**LPC 18:2 (entries 1 to 201 of 604)**

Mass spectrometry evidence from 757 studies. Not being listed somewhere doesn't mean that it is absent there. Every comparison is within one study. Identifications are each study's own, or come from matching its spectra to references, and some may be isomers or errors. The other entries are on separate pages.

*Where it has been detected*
blood plasma (Homo sapiens) | 53 studies
blood serum (Homo sapiens) | 50 studies
blood serum (Mus musculus) | 47 studies
feces (Mus musculus) | 37 studies
liver (Mus musculus) | 32 studies
feces (Homo sapiens) | 31 studies
blood serum (Rattus norvegicus) | 19 studies
blood plasma (Mus musculus) | 15 studies
heart (Mus musculus) | 11 studies
cecal contents (Mus musculus) | 9 studies
colon contents (Mus musculus) | 9 studies
brain (Mus musculus) | 8 studies
rumen fluid (Bos taurus) | 6 studies
hippocampus (Mus musculus) | 6 studies
blood plasma (Bos taurus) | 5 studies
blood serum (Bos taurus) | 5 studies
cecal contents (Gallus gallus) | 5 studies
gastrocnemius muscle (Mus musculus) | 5 studies
colon (Mus musculus) | 5 studies
blood plasma (Rattus norvegicus) | 5 studies
blood serum (Sus scrofa) | 5 studies
leaf (Arabidopsis thaliana) | 4 studies
breast milk (Homo sapiens) | 4 studies
feces (Rattus norvegicus) | 4 studies
liver (Rattus norvegicus) | 4 studies
root (Arabidopsis thaliana) | 3 studies
cultured cells (Candida albicans) | 3 studies
blood serum (Gallus gallus) | 3 studies
saliva (Homo sapiens) | 3 studies
cerebral cortex (Mus musculus) | 3 studies
intestinal contents (Mus musculus) | 3 studies
longissimus dorsi muscle (Ovis aries) | 3 studies
blood serum (Ovis aries) | 3 studies
cecal contents (Rattus norvegicus) | 3 studies
blood plasma (Sus scrofa) | 3 studies
feces (Sus scrofa) | 3 studies
shoot (Arabidopsis thaliana) | 2 studies
leaf (Arabidopsis thaliana with Pseudomonas syringae) | 2 studies
rectal contents (Bos taurus) | 2 studies
leaf (Camellia sinensis) | 2 studies
rumen fluid (Capra hircus) | 2 studies
blood serum (Capra hircus) | 2 studies
cultured cells (Chlorella sp.) | 2 studies
intestinal contents (Cyprinus carpio) | 2 studies
head (Drosophila melanogaster) | 2 studies
liver (Eleutheronema tetradactylum) | 2 studies
hepatopancreas (Eriocheir sinensis) | 2 studies
blood plasma (Gallus gallus) | 2 studies
HCT116 cells (Homo sapiens) | 2 studies
blood (Homo sapiens) | 2 studies
liver (Homo sapiens) | 2 studies
MDA-MB-231 cells (Homo sapiens) | 2 studies
skeletal muscle (Homo sapiens) | 2 studies
A549 cells (Homo sapiens) | 2 studies
AGS cells (Homo sapiens) | 2 studies
tear fluid (Homo sapiens) | 2 studies
intestinal contents (Larimichthys crocea) | 2 studies
blood plasma (Macaca mulatta with Plasmodium knowlesi) | 2 studies
root (Medicago sativa) | 2 studies
lung (Mus musculus) | 2 studies
striatum (Mus musculus) | 2 studies
skeletal muscle (Mus musculus) | 2 studies
C2C12 cells (Mus musculus) | 2 studies
kidney (Mus musculus) | 2 studies
quadriceps muscle (Mus musculus) | 2 studies
leaf (Nicotiana tabacum) | 2 studies
grain (Oryza sativa) | 2 studies
rumen fluid (Ovis aries) | 2 studies
leaf (Solanum tuberosum) | 2 studies
biceps femoris muscle (Sus scrofa) | 2 studies
bloodstream form (Trypanosoma brucei) | 2 studies
leaf (Zea mays) | 2 studies
coral fragment (Acropora digitifera) | 1 study
intestinal contents (Acrossocheilus fasciatus) | 1 study
salivary gland (Aedes aegypti) | 1 study
skin (Ahaetulla prasina) | 1 study
leaf (Amaranthus caudatus) | 1 study
seed (Amaranthus caudatus) | 1 study
leaf (Amaranthus cruentus) | 1 study
seed (Amaranthus cruentus) | 1 study
leaf (Amaranthus hypochondriacus) | 1 study
seed (Amaranthus hypochondriacus) | 1 study
skin (Anas platyrhynchos) | 1 study
feces (Andrias davidianus) | 1 study
larva (Anisakis simplex) | 1 study
abdomen (Apis mellifera) | 1 study
hemolymph (Apis mellifera) | 1 study
liver (Aquarana catesbeiana) | 1 study
seed (Arabidopsis thaliana) | 1 study
leaf (Arabidopsis thaliana with Botrytis cinerea) | 1 study
whole plant (Arabidopsis thaliana) | 1 study
seedling (Arabidopsis thaliana) | 1 study
rosette (Arabidopsis thaliana) | 1 study
leaf (Arachis hypogaea) | 1 study
mycelium (Aspergillus fumigatus) | 1 study
polyp (Aurelia coerulea) | 1 study
polyp (Aurelia coerulea with Bacillus paramycoides) | 1 study
fruiting body (Auricularia heimuer) | 1 study
grain (Avena sativa) | 1 study
taproot (Beta vulgaris) | 1 study
brain (Bombus terrestris) | 1 study
hemolymph (Bombus terrestris) | 1 study
wing (Bombyx mori) | 1 study
midgut (Bombyx mori) | 1 study
whole organism (Bombyx mori) | 1 study
Malpighian tubules (Bombyx mori) | 1 study
whole larva (Bombyx mori) | 1 study
liver (Bos grunniens) | 1 study
rumen fluid (Bos grunniens) | 1 study
jejunum (Bos grunniens) | 1 study
jejunum (Bos grunniens with Escherichia coli) | 1 study
jejunum (Bos grunniens with Escherichia coli with Pediococcus pentosaceus) | 1 study
feces (Bos taurus) | 1 study
milk (Bos taurus) | 1 study
MDBK cells (Bos taurus) | 1 study
jejunal contents (Bos taurus) | 1 study
colostrum (Bos taurus) | 1 study
leaf (Bougainvillea spectabilis) | 1 study
root (Brassica rapa) | 1 study
young adult (Caenorhabditis elegans) | 1 study
copepodite (Calanus helgolandicus with Calanus finmarchicus) | 1 study
leaf (Camellia lanceoleosa) | 1 study
root (Camellia lanceoleosa) | 1 study
stem (Camellia lanceoleosa) | 1 study
flower (Camellia lanceoleosa) | 1 study
seed coat (Camellia lanceoleosa) | 1 study
seed kernel (Camellia lanceoleosa) | 1 study
tea infusion (Camellia sinensis) | 1 study
seed (Camellia weiningensis) | 1 study
ovary (Canis lupus familiaris) | 1 study
blood serum (Canis lupus familiaris) | 1 study
blood plasma (Canis lupus familiaris) | 1 study
liver (Canis lupus familiaris) | 1 study
lung (Canis lupus familiaris) | 1 study
lung (Canis lupus familiaris with Toxocara canis) | 1 study
inflorescence (Cannabis sativa) | 1 study
blood plasma (Capra hircus) | 1 study
semen (Capra hircus) | 1 study
rectal contents (Capra hircus) | 1 study
ovary (Capra hircus) | 1 study
uterus (Capra hircus) | 1 study
seed (Capsicum annuum) | 1 study
placenta (Capsicum annuum) | 1 study
calyx (Capsicum annuum) | 1 study
fruit stalk (Capsicum annuum) | 1 study
shoot apical meristem (Carica papaya) | 1 study
feces (Cervus elaphus) | 1 study
antler tip mesenchyme (Cervus nippon) | 1 study
cultured cells (Chaetoceros tenuissimus) | 1 study
seed (Chenopodium album) | 1 study
seed (Chenopodium formosanum) | 1 study
seed (Chenopodium quinoa) | 1 study
leaf (Chimonobambusa quadrangularis) | 1 study
cultured cells (Chlorella) | 1 study
cultured cells (Chromochloris zofingiensis) | 1 study
plant-based burger (Cicer arietinum with Beta vulgaris with Daucus carota with Allium cepa with Allium sativum with Avena sativa with Manihot esculenta) | 1 study
fruit pith (Citrus reticulata) | 1 study
pistil (Clematis) | 1 study
seed (Coffea arabica) | 1 study
visceral mass (Corbicula fluminea) | 1 study
sperm (Crassostrea gigas) | 1 study
oocytes (Crassostrea gigas) | 1 study
root (Cucurbita pepo) | 1 study
hindgut (Cyprinus carpio) | 1 study
hindgut (Cyprinus carpio with Aeromonas hydrophila) | 1 study
xylem (Dalbergia odorifera) | 1 study
intestine (Danio rerio) | 1 study
kidney marrow (Danio rerio) | 1 study
mycelium (Diaporthe nobilis with Bacillus velezensis) | 1 study
tuber (Dioscorea polystachya) | 1 study
bulbil (Dioscorea polystachya) | 1 study
whole adult (Drosophila melanogaster) | 1 study
carcass (Drosophila melanogaster) | 1 study
whole body (Drosophila melanogaster) | 1 study
gut (Eisenia fetida) | 1 study
brain (Eleutheronema tetradactylum) | 1 study
intestine (Eleutheronema tetradactylum) | 1 study
leaf (Epimedium brevicornu) | 1 study
leaf (Epimedium brevicornu with Aspergillus cristatus) | 1 study
floral nectar (Eriobotrya japonica) | 1 study
honey (Eriobotrya japonica) | 1 study
blood serum (Felis catus) | 1 study
feces (Felis catus) | 1 study
root (Fragaria x ananassa) | 1 study
fruit (Fragaria x ananassa) | 1 study
fruit (Fragaria × ananassa) | 1 study
mycelium (Fusarium oxysporum) | 1 study
ileal contents (Gallus gallus) | 1 study
blood plasma (Gallus gallus with Mycoplasma synoviae) | 1 study
seminal plasma (Gallus gallus) | 1 study
breast muscle (Gallus gallus) | 1 study
cecum (Gallus gallus) | 1 study
jejunal contents (Gallus gallus) | 1 study
subcutaneous adipose tissue (Gallus gallus domesticus) | 1 study
tuber (Gastrodia elata with Heyndrickxia coagulans) | 1 study
mycelium (Glomerella cingulata) | 1 study
seed (Glycine max) | 1 study
cultured cells (Hannaella zeae) | 1 study
peripheral blood mononuclear cells (Homo sapiens) | 1 study
SiHa cells (Homo sapiens) | 1 study
nasal cavity (Homo sapiens) | 1 study